## MG 14:0

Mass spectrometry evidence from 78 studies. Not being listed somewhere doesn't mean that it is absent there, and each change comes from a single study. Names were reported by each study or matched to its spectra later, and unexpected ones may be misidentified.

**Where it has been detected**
- blood serum (Mus musculus)	6 studies
- blood plasma (Homo sapiens)	5 studies
- blood serum (Homo sapiens)	4 studies
- feces (Homo sapiens)	4 studies
- cecal contents (Mus musculus)	4 studies
- feces (Mus musculus)	4 studies
- breast milk (Homo sapiens)	3 studies
- liver (Mus musculus)	3 studies
- quadriceps muscle (Mus musculus)	2 studies
- brain (Mus musculus)	2 studies
- rectal contents (Capra hircus)	1 study
- feces (Cervus elaphus)	1 study
- cultured cells (Coscinodiscus granii)	1 study
- cultured cells (Coscinodiscus granii with Lagenisma coscinodisci)	1 study
- carcass (Drosophila melanogaster)	1 study
- head (Drosophila melanogaster)	1 study
- feces (Felis catus)	1 study
- feces (Gallus gallus)	1 study
- HONE-1 cells (Homo sapiens)	1 study
- colostrum (Homo sapiens)	1 study
- HEK293 cells (Homo sapiens)	1 study
- diabetic foot ulcer (Homo sapiens with Staphylococcus aureus)	1 study
- AGS cells (Homo sapiens)	1 study
- A549 cells (Homo sapiens)	1 study
- A549 cells (Homo sapiens with Alphainfluenzavirus influenzae)	1 study
- bronchial epithelial lining fluid (Homo sapiens)	1 study
- nasal lavage fluid (Homo sapiens)	1 study
- sputum (Homo sapiens)	1 study
- Ramos cells (Homo sapiens)	1 study
- PC-3M cells (Homo sapiens)	1 study
- skin (Homo sapiens)	1 study
- patient-derived xenograft tumor (Homo sapiens with Mus musculus)	1 study
- breast tumor (Homo sapiens)	1 study
- meconium (Homo sapiens)	1 study
- glioblastoma xenograft (Homo sapiens with Mus musculus)	1 study
- pancreas (Homo sapiens)	1 study
- Panc 10.05 cells (Homo sapiens)	1 study
- hepatopancreas (Macrobrachium rosenbergii)	1 study
- intestinal contents (Micropterus salmoides)	1 study
- tumor-associated macrophages (Mus musculus)	1 study
- MPC-5 cells (Mus musculus)	1 study
- hepatocellular carcinoma (Mus musculus)	1 study
- intestinal contents (Mus musculus)	1 study
- MSIE cells (Mus musculus)	1 study
- gastrocnemius muscle (Mus musculus)	1 study
- intestine (Mus musculus)	1 study
- milk (Mus musculus)	1 study
- lung (Mus musculus)	1 study
- gut contents (Mus musculus)	1 study
- blood plasma (Mus musculus)	1 study
- NIH-3T3 cells (Mus musculus)	1 study
- epididymal white adipose tissue (Mus musculus)	1 study
- skeletal muscle (Mus musculus)	1 study
- visceral white adipose tissue (Mus musculus)	1 study
- embryonic stem cells (Mus musculus)	1 study
- prostate (Mus musculus)	1 study
- fetal serum (Mus musculus)	1 study
- brown adipose tissue (Mus musculus)	1 study
- embryonic fibroblasts (Mus musculus)	1 study
- striatum (Mus musculus)	1 study
- heart (Mus musculus)	1 study
- grain (Oryza sativa)	1 study
- cecal content (Rattus norvegicus)	1 study
- blood serum (Rattus norvegicus)	1 study
- intestinal contents (Salmo salar)	1 study
- midgut (Sesamia inferens)	1 study
- supragingival dental plaque (microbial community with Homo sapiens)	1 study

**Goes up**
- transplant recipients without GVHD (day 90) vs healthy sibling donors [human EDTA blood plasma from adults in HLA-identical sibling stem cell transplant pairs]: 1.6× (n=30)
- transplant recipients at acute GVHD onset vs healthy sibling donors [human EDTA blood plasma from adults in HLA-identical sibling stem cell transplant pairs]: 1.8× (n=26)
- high-fat diet vs standard diet, wild type [blood serum of adult male C57BL/6J mice]: 5.5× (n=4)
- high-fat diet vs standard diet, NQO1 transgenic [blood serum of adult male C57BL/6J mice]: 5.3× (n=5)
- high-fat diet vs standard diet, wild type [epididymal white adipose tissue of adult male C57BL/6J mice]: 5.8× (n=5)
- high-fat diet vs standard diet, NQO1 transgenic [epididymal white adipose tissue of adult male C57BL/6J mice]: 5.5× (n=5)
- wild vs captive red deer [feces of Gansu red deer (Cervus elaphus kansuensis)]: 2.3× (n=6)
- black rice varieties vs red rice varieties [mature unmilled grains of Asian rice (Oryza sativa) varieties]: 15× (n=24)
- high-fat diet vs standard diet, NQO1 transgenic [liver of adult male C57BL/6J mice]: 2.5× (n=5)
- 2 mM butyrate (2 days) vs untreated [immortalized mouse small intestinal epithelial (MSIE) cells]: 2.5× (n=4)
- KMT9α siRNA knockdown vs control siRNA (72 h) [human PC-3M prostate cancer cells]: 2.3× (n=6)
- high-fat diet vs standard diet, wild type [skeletal muscle of adult male C57BL/6J mice]: 4.4× (n=5)
- high-fat diet vs standard diet, NQO1 transgenic [skeletal muscle of adult male C57BL/6J mice]: 5.2× (n=5)
- high-fat diet vs standard diet, wild type [visceral white adipose tissue of adult male C57BL/6J mice]: 8.8× (n=5)
- high-fat diet vs standard diet, NQO1 transgenic [visceral white adipose tissue of adult male C57BL/6J mice]: 4.6× (n=5)

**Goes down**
- calorie restriction (fasted overnight) vs ad libitum feeding (not fasted) [blood serum of 87-week-old female C57BL/6J mice]: 1.7× (n=8)
- red rice varieties vs brown rice varieties [mature unmilled grains of Asian rice (Oryza sativa) varieties]: 36× (n=4)
- PDAC tumor vs non-tumor pancreatic tissue [pancreatic tissue from patients with pancreatic ductal adenocarcinoma]: 10× (n=33)